## N6-Methyladenine

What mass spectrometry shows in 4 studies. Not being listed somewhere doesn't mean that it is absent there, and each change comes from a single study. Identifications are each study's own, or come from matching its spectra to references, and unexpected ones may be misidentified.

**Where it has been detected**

• feces (Homo sapiens) — 2 studies
• colon (Homo sapiens) — 1 study
• feces (Mus musculus) — 1 study